Title: Docosahexaenoic acid

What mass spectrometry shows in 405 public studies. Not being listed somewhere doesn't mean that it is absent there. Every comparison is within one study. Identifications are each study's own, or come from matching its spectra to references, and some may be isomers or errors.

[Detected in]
blood serum (Homo sapiens) — 38 studies
blood plasma (Homo sapiens) — 38 studies
blood serum (Mus musculus) — 38 studies
feces (Mus musculus) — 24 studies
feces (Homo sapiens) — 19 studies
liver (Mus musculus) — 16 studies
cecal contents (Mus musculus) — 12 studies
blood plasma (Mus musculus) — 11 studies
blood serum (Rattus norvegicus) — 9 studies
heart (Mus musculus) — 7 studies
colon contents (Mus musculus) — 6 studies
intestinal contents (Mus musculus) — 5 studies
brain (Mus musculus) — 5 studies
hippocampus (Mus musculus) — 4 studies
blood plasma (Bos taurus) — 3 studies
breast milk (Homo sapiens) — 3 studies
colon (Mus musculus) — 3 studies
cecal contents (Rattus norvegicus) — 3 studies
liver (Rattus norvegicus) — 3 studies
blood serum (Sus scrofa) — 3 studies
blood serum (Bos taurus) — 2 studies
liver (Eleutheronema tetradactylum) — 2 studies
hepatopancreas (Eriocheir sinensis) — 2 studies
cecal contents (Gallus gallus) — 2 studies
saliva (Homo sapiens) — 2 studies
A549 cells (Homo sapiens) — 2 studies
intestinal contents (Larimichthys crocea) — 2 studies
hepatocellular carcinoma (Mus musculus) — 2 studies
skeletal muscle (Mus musculus) — 2 studies
gastrocnemius muscle (Mus musculus) — 2 studies
cerebral cortex (Mus musculus) — 2 studies
quadriceps muscle (Mus musculus) — 2 studies
liver (Oncorhynchus mykiss) — 2 studies
blood plasma (Rattus norvegicus) — 2 studies
blood plasma (Sus scrofa) — 2 studies
bloodstream form (Trypanosoma brucei) — 2 studies
skin (Ahaetulla prasina) — 1 study
jejunal mucosa (Anas platyrhynchos) — 1 study
skin (Anas platyrhynchos) — 1 study
larva (Anisakis simplex) — 1 study
liver (Aquarana catesbeiana) — 1 study
liver (Bos grunniens) — 1 study
jejunum (Bos grunniens) — 1 study
jejunum (Bos grunniens with Escherichia coli) — 1 study
jejunum (Bos grunniens with Escherichia coli with Pediococcus pentosaceus) — 1 study
colostrum (Bos taurus) — 1 study
mammary epithelial cells (Bos taurus) — 1 study
ovary (Canis lupus familiaris) — 1 study
semen (Capra hircus) — 1 study
liver (Capra hircus) — 1 study
blood serum (Capra hircus) — 1 study
ovary (Capra hircus) — 1 study
uterus (Capra hircus) — 1 study
visceral mass (Corbicula fluminea) — 1 study
CHO cells (Cricetulus griseus) — 1 study
intestine (Ctenopharyngodon idella) — 1 study
intestinal contents (Cyprinus carpio) — 1 study
larva (Danio rerio) — 1 study
brain (Eleutheronema tetradactylum) — 1 study
intestine (Eleutheronema tetradactylum) — 1 study
blood plasma (Equus caballus) — 1 study
blood serum (Felis catus) — 1 study
feces (Felis catus) — 1 study
lung (Gallus gallus) — 1 study
lung (Gallus gallus with Avian orthoavulavirus 1) — 1 study
ileal contents (Gallus gallus) — 1 study
blood plasma (Gallus gallus) — 1 study
blood plasma (Gallus gallus with Mycoplasma synoviae) — 1 study
seminal plasma (Gallus gallus) — 1 study
jejunal contents (Gallus gallus) — 1 study
HD11 cells (Gallus gallus) — 1 study
liver (Gallus gallus) — 1 study
subcutaneous adipose tissue (Gallus gallus domesticus) — 1 study
HEK293 cells (Homo sapiens) — 1 study
nasal cavity (Homo sapiens) — 1 study
liver (Homo sapiens) — 1 study
HL-60 cells (Homo sapiens) — 1 study
myometrium (Homo sapiens) — 1 study
HAP1 cells (Homo sapiens) — 1 study
aortic valve (Homo sapiens) — 1 study
vagina (Homo sapiens) — 1 study
Huh7 cells (Homo sapiens) — 1 study
H1792 cells (Homo sapiens) — 1 study
colostrum (Homo sapiens) — 1 study
colon (Homo sapiens) — 1 study
THLE-2 cells (Homo sapiens) — 1 study
cerebrospinal fluid (Homo sapiens) — 1 study
skin fibroblasts (Homo sapiens) — 1 study
platelets (Homo sapiens) — 1 study
A549 cells (Homo sapiens with Alphainfluenzavirus influenzae) — 1 study
kidney (Homo sapiens) — 1 study
biliary organoids (Homo sapiens) — 1 study
podocytes (Homo sapiens) — 1 study
AGS cells (Homo sapiens with Helicobacter pylori) — 1 study
AGS cells (Homo sapiens with Helicobacter pylori with Latilactobacillus sakei) — 1 study
AGS cells (Homo sapiens) — 1 study
corneal epithelial cells (Homo sapiens) — 1 study
corneal epithelial cells (Homo sapiens with Panax notoginseng) — 1 study
A2780/DDP cells (Homo sapiens) — 1 study
breast (Homo sapiens) — 1 study
bronchial epithelial lining fluid (Homo sapiens) — 1 study
Ramos cells (Homo sapiens) — 1 study
B cells (Homo sapiens with Human gammaherpesvirus 4) — 1 study
PC-3M cells (Homo sapiens) — 1 study
skin (Homo sapiens) — 1 study
HEK293T cells (Homo sapiens) — 1 study
patient-derived xenograft tumor (Homo sapiens with Mus musculus) — 1 study
meconium (Homo sapiens) — 1 study
leukocytes (Homo sapiens) — 1 study
blood plasma (Homo sapiens with Trypanosoma brucei) — 1 study
uterine fluid (Homo sapiens) — 1 study
semen (Homo sapiens) — 1 study
MCF-7 cells (Homo sapiens) — 1 study
MDA-MB-231 cells (Homo sapiens) — 1 study
HSC-3 cells (Homo sapiens) — 1 study
activated T cells (Homo sapiens) — 1 study
milk (Homo sapiens) — 1 study
glioblastoma xenograft (Homo sapiens with Mus musculus) — 1 study
Jurkat cells (Homo sapiens) — 1 study
MOLT-16 cells (Homo sapiens) — 1 study
regulatory T cells (Homo sapiens) — 1 study
follicular fluid (Homo sapiens) — 1 study
pancreas (Homo sapiens) — 1 study
Panc 10.05 cells (Homo sapiens) — 1 study
ISE6 cells (Ixodes scapularis) — 1 study
ISE6 cells (Ixodes scapularis with Anaplasma phagocytophilum) — 1 study
ISE6 cells (Ixodes scapularis with Borrelia burgdorferi) — 1 study
ISE6 cells (Ixodes scapularis with Rickettsia buchneri) — 1 study
anterior insular cortex (Macaca fascicularis) — 1 study
parietal cortex (Macaca fascicularis) — 1 study
primary visual cortex (Macaca fascicularis) — 1 study
colon (Macaca fascicularis) — 1 study
glioblastoma (Mus musculus) — 1 study
bone marrow-derived dendritic cells (Mus musculus) — 1 study
chondrocytes (Mus musculus) — 1 study
duodenal contents (Mus musculus) — 1 study
jejunal contents (Mus musculus) — 1 study
ileal contents (Mus musculus) — 1 study
EO771 cells (Mus musculus) — 1 study
sperm (Mus musculus) — 1 study
hematopoietic stem cells (Mus musculus) — 1 study
testis (Mus musculus) — 1 study
tumor-associated macrophages (Mus musculus) — 1 study
oral squamous cell carcinoma (Mus musculus) — 1 study
femur (Mus musculus) — 1 study
heart left ventricle (Mus musculus) — 1 study
group 2 innate lymphoid cells (Mus musculus) — 1 study
Kupffer cells (Mus musculus) — 1 study
mammary tumor (Mus musculus) — 1 study
jejunum (Mus musculus) — 1 study
medial prefrontal cortex (Mus musculus) — 1 study
frontal lobe (Mus musculus) — 1 study
feces (Mus musculus with Limosilactobacillus fermentum) — 1 study
4T1 tumor (Mus musculus) — 1 study
MSIE cells (Mus musculus) — 1 study
feces (Mus musculus with Saccharomyces boulardii) — 1 study
liver tumor (Mus musculus) — 1 study
colorectal tumor (Mus musculus) — 1 study
subcutaneous adipose tissue (Mus musculus) — 1 study
lung (Mus musculus) — 1 study
colonic contents (Mus musculus) — 1 study
gut contents (Mus musculus) — 1 study
intestinal contents (Mus musculus with Escherichia coli) — 1 study
kidney (Mus musculus) — 1 study
small intestinal content (Mus musculus) — 1 study
microglia (Mus musculus) — 1 study
lens fiber cells (Mus musculus) — 1 study
epididymal white adipose tissue (Mus musculus) — 1 study
visceral white adipose tissue (Mus musculus) — 1 study
forebrain (Mus musculus with Toxoplasma gondii) — 1 study
embryonic stem cells (Mus musculus) — 1 study
prostate (Mus musculus) — 1 study
placenta (Mus musculus) — 1 study
fetal serum (Mus musculus) — 1 study
entorhinal cortex (Mus musculus) — 1 study
primary visual cortex (Mus musculus) — 1 study
embryonic fibroblasts (Mus musculus) — 1 study
inguinal white adipose tissue (Mus musculus) — 1 study
gonadal white adipose tissue (Mus musculus) — 1 study
uterus (Mus musculus) — 1 study
bone marrow-derived macrophages (Mus musculus) — 1 study
striatum (Mus musculus) — 1 study
blood serum (Mus musculus with Babesia microti) — 1 study
articular cartilage (Mus musculus) — 1 study
bone marrow stromal cells (Mus musculus) — 1 study
bone marrow monocytes (Mus musculus) — 1 study
blood plasma (Oryctolagus cuniculus) — 1 study
longissimus dorsi muscle (Oryctolagus cuniculus) — 1 study
abdominal aorta (Oryctolagus cuniculus) — 1 study
blood plasma (Ovis aries) — 1 study
blood serum (Ovis aries) — 1 study
feces (Panthera tigris altaica) — 1 study
brain (Rattus norvegicus) — 1 study
lung (Rattus norvegicus) — 1 study
myocardium (Rattus norvegicus) — 1 study
trigeminal nucleus caudalis (Rattus norvegicus) — 1 study
INS-1 cells (Rattus norvegicus) — 1 study
hepatocytes (Rattus norvegicus) — 1 study
hippocampus (Rattus norvegicus) — 1 study
inguinal white adipose tissue (Rattus norvegicus) — 1 study
gill (Scapharca subcrenata) — 1 study
intestine (Seriola dumerili) — 1 study
liver (Silurus meridionalis) — 1 study
intestinal contents (Siniperca chuatsi) — 1 study
embryo (Strongylocentrotus purpuratus) — 1 study
biceps femoris muscle (Sus scrofa) — 1 study
feces (Sus scrofa) — 1 study
cecal content (Sus scrofa) — 1 study
endometrium (Sus scrofa) — 1 study
jejunum (Sus scrofa) — 1 study
abdominal subcutaneous adipose tissue (Sus scrofa) — 1 study
perivascular adipose tissue (Sus scrofa) — 1 study
bone marrow adipose tissue (Sus scrofa) — 1 study
mesenteric adipose tissue (Sus scrofa) — 1 study
epicardial adipose tissue (Sus scrofa) — 1 study
omental adipose tissue (Sus scrofa) — 1 study
subcutaneous adipose tissue (Sus scrofa) — 1 study
intermuscular adipose tissue (Sus scrofa) — 1 study
mammary adipose tissue (Sus scrofa) — 1 study
pericardial adipose tissue (Sus scrofa) — 1 study
perirenal adipose tissue (Sus scrofa) — 1 study
retroperitoneal adipose tissue (Sus scrofa) — 1 study
spleen-associated adipose tissue (Sus scrofa) — 1 study
heart (Sus scrofa) — 1 study
jejunal contents (Sus scrofa) — 1 study

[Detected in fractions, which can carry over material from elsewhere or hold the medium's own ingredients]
platelets, releasate (Homo sapiens) — 1 study
glioblastoma stem cells, culture medium (Homo sapiens) — 1 study
glioblastoma stem cells, culture medium (Homo sapiens with Rattus norvegicus) — 1 study
proximal colon, mucus (Mus musculus) — 1 study
mid colon, mucus (Mus musculus) — 1 study
distal colon, mucus (Mus musculus) — 1 study
bone marrow-derived macrophages, culture medium (Mus musculus) — 1 study
brain organoids, culture medium (Rattus norvegicus) — 1 study
cultured cells, culture medium (Trypanosoma congolense) — 1 study
culture medium (Trypanosoma congolense) — 1 study

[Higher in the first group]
culture medium conditioned by mouse 3T3-derived cancer-associated adipocytes after co-culture with EO771 breast cancer cells; Zeb1 off vs Zeb1 on: 1.6-fold (n=3)
human T cells expanded in culture from peripheral blood mononuclear cells after anti-CD3/CD28 activation; 10 mM lactic acid vs control medium (12 days): 1.7-fold (n=4)
human EDTA blood plasma from adults in HLA-identical sibling stem cell transplant pairs; transplant recipients at acute GVHD onset vs healthy sibling donors: 1.5-fold (n=26)
blood plasma of C57BL/6 mice; 1 week of wheel-running exercise vs sedentary: 3.3-fold (n=3)
venous blood serum of healthy adult men; natural bodybuilders vs untrained men, at rest: 2.5-fold (n=7)
serum of male C57BL/6 mice; intratracheal LPS (8 h) vs saline: 1.9-fold (n=5)
serum of adult COVID-19 patients without major comorbidities; critical vs asymptomatic COVID-19: 1.7-fold (n=5)
culture supernatant of mouse bone marrow-derived macrophages; LPS (4 h) then ATP (30 min) vs unstimulated, wild type: 4.5-fold (n=8)
culture supernatant of mouse bone marrow-derived macrophages; LPS (4 h) then ATP (30 min) vs unstimulated, Nlrp3 knockout: 2-fold (n=8)
cecal contents of female C57BL/6N mice; DSS-induced colitis vs normal control: 4.7-fold (n=6)
feces of pet cats; alimentary small cell lymphoma vs healthy: 14-fold (n=11)
human feces; infants vs their mothers: 3.9-fold (n=65)
human feces; inflammatory bowel disease vs healthy controls: 5.9-fold (n=43)
lenses of wild-type C57BL/6J mice; postnatal day 9 vs postnatal day 6: 1.6-fold (n=4)
liver of young male C57BL/6J mice; modified 30% cellulose fiber diet vs regular diet: 2.2-fold (n=5)
dorsolateral prostate lobes of 24-week-old FVB mice; Hi-MYC vs wild type, both on control diet: 13-fold (n=6)
dorsolateral prostate lobes of 24-week-old FVB mice; Hi-MYC vs wild type, both on high-fat diet: 26-fold (n=6)
skin biopsies from the lower leg of older human adults; acute wound edge day 7 vs unwounded skin: 3.6-fold (n=13)
skin biopsies from the lower leg of older human adults; acute wound edge day 7 vs day 1: 3.4-fold (n=13)
skin biopsies from the lower leg of older human adults; chronic venous ulcer edge vs unwounded skin: 2.8-fold (n=9)
abdominal subcutaneous adipose tissue of C57BL/6J mice; beinaglutide vs vehicle (7 weeks), both on a high-fat diet: 3.8-fold (n=6)

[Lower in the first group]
culture medium conditioned by mouse 3T3-derived cancer-associated adipocytes after co-culture with EO771 breast cancer cells; FATP1 inhibitor vs no inhibitor, both with Zeb1 off: 1.5-fold (n=3)
human blood plasma; hepatocellular carcinoma vs healthy donors: 1.6-fold (n=35)
blood plasma of adults; rheumatoid arthritis responding to TNF inhibitors vs healthy: 2.8-fold (n=10)
blood plasma of male obese cynomolgus monkeys fed a NASH-inducing diet; DT-109 vs vehicle, both on NASH diet: 2.6-fold (n=5)
blood serum of adult female C57BL/6 mice; 150 g/kg wheat germ extract diet vs control diet (12 weeks): 1.6-fold (n=8)
human blood serum; non-functioning pituitary neuroendocrine tumor vs healthy: 1.6-fold (n=17)
human serum; chronic kidney disease vs healthy: 2-fold (n=9)
blood serum of 7-week-old female C57BL/6 mice; Charles River (hyperparasitemia-susceptible) vs Jackson (resistant) vendor mice: 1.8-fold (n=6)
blood serum of 7-week-old female C57BL/6 mice; Envigo (hyperparasitemia-susceptible) vs Jackson (resistant) vendor mice: 1.6-fold (n=6)
blood serum of Holstein dairy cattle; heifers vs growing heifers, both under normal conditions: 2.7-fold (n=6)
blood serum of Holstein dairy cattle; lactating cows vs heifers, both under normal conditions: 3.8-fold (n=6)
human Calu-3 lung adenocarcinoma cells; influenza A virus infection (MOI 1, 12 h) vs mock: 1.7-fold (n=4)
feces of human infants at risk of allergy; 12 months vs 6 months, vaginally delivered non-allergic infants: 3.3-fold (n=39)
feces of gnotobiotic C57BL/6J mice; bacterial colonization vs germ-free, at 9 weeks: 6.3-fold (n=4)
feces of gnotobiotic C57BL/6J mice; bacteria plus yeast colonization vs germ-free, at 9 weeks: 8.1-fold (n=4)
surgically resected human kidney tissue from clear cell renal cell carcinoma patients; ccRCC tumour vs adjacent normal kidney: 3.3-fold (n=11)
kidney of adult male C57BL/6 mice; unilateral ischemia-reperfusion vs sham surgery (day 10): 4.2-fold (n=4)
liver of male C57BL/6J mice; Malus hupehensis leaf extract (1.68 g/kg, 10 days) vs saline, both with carbon tetrachloride-induced liver injury: 1.6-fold (n=7)
pancreatic tissue from patients with pancreatic ductal adenocarcinoma; PDAC tumor vs non-tumor pancreatic tissue: 5.5-fold (n=33)